== Metabolites detected in mouse serum by HILIC LC-MS, negative ion mode ==

Serum was collected from mice in a study of how gut fungi, in particular Rhizopus microsporus, contribute to metabolic dysfunction-associated steatotic liver disease (fatty liver). The study used a high-fat-diet mouse model and proposed the fungal-associated oxidized linoleic acid 13(S)-HODE as a driver of hepatic fat synthesis. Control and treated mice are pooled here. Negative ion mode favours organic acids, free fatty acids and acidic lipids. The list is a qualitative inventory rather than a ranking of abundance.

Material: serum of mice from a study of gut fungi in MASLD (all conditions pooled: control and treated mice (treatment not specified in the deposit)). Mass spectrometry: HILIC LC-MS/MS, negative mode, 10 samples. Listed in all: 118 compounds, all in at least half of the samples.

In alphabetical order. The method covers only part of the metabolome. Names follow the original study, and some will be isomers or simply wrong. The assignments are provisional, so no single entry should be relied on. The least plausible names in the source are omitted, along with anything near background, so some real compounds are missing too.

1,5-Anhydroglucitol
12,13-DiHOME
13-HODE
2-Aminoadipic acid
2-Aminobutyric acid
2-Hydroxy-3-methylbutyric acid
2-Hydroxybutyric acid
2-Hydroxyglutaric acid
2-Hydroxyisocaproic acid
2-Methylbutyrylglycine
2-Oxobutanoic acid
3-Hydroxy-3-methylglutaric acid
3-Methyl-2-oxobutanoic acid
3-Methyl-2-oxovaleric acid
4-Ethylphenyl sulfate
Acetylglycine
Adrenic acid
Alanine
Allantoin
alpha-Linolenic acid
alpha-Tocopherol
Arachidonic acid
Arginine
Asparagine
Benzoic acid
beta-Muricholic acid
Butyrylglycine
Carnosine
Cholesterol sulfate
cis-Aconitic acid
Citric acid
Citrulline
Cytidine
Deoxycholic acid
Deoxyuridine
EPA
FA 20:1
FA 20:2
FA 22:6
Fumaric acid
Gluconic acid
Glucose 6-phosphate
Glucuronic acid
Glutamic acid
Glutamine
Glyceric acid
Glycerol 3-phosphate
Glycerophosphoethanolamine
Glycine
Glycolic acid
Heptadecanoic acid
Hexadecanedioic acid
Hexanoylglycine
Hexose
Hippuric acid
Histidine
Hydroxyphenyllactic acid
Indole-3-carboxaldehyde
Indolelactic acid
Indoxyl sulfate
Isovalerylglycine
Lactic acid
Lauric acid
Leucine
Linoleic acid
LPE 16:1
LPE 18:0
LPE 18:1
LPE 18:2
Malic acid
Methionine
myo-Inositol
Myristic acid
Myristoleic acid
N-Acetylalanine
Oleic acid
Orotic acid
Oxalic acid
p-Cresol glucuronide
p-Cresol sulfate
Palmitic acid
Palmitoleic acid
Pantothenic acid
PE 16:0_18:2
PE 16:0_20:4
PE 18:0_18:2
PE 18:0_20:4
PE 18:0_22:6
PE P-16:0/22:6
PE P-16:0_20:4
PE P-18:0/18:1
PE P-18:0/22:6
PE P-18:1/22:6
Pentadecanoic acid
Phenol sulfate
Phenylacetylglycine
Phenylalanine
Phenyllactic acid
Phosphate
Proline
Pseudouridine
Pyridoxal
Pyroglutamic acid
Pyruvic acid
Sebacic acid
Serine
Stearic acid
Taurine
Taurocholic acid
Taurodeoxycholic acid
Tetradecanedioic acid
Threonic acid
Thymidine
Uracil
Uric acid
Uridine
Urocanic acid
Valine

The list combines central carbon metabolites such as lactic, pyruvic, citric and malic acids with amino acids, long-chain free fatty acids, ethanolamine phospholipids including plasmalogens, and bile acids such as taurocholic and beta-muricholic acid. Several entries are gut microbial co-metabolites, including p-cresol sulfate, indoxyl sulfate, 4-ethylphenyl sulfate, hippuric acid and phenylacetylglycine. 13-HODE and 12,13-DiHOME, oxidized derivatives of linoleic acid, were also detected.